== TG 59:11 ==

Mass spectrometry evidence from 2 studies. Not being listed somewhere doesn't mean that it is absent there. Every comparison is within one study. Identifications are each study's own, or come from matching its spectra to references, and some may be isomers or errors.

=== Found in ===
• young adult (Caenorhabditis elegans); 1 study
• ovary (Mytilus edulis); 1 study
• testis (Mytilus edulis); 1 study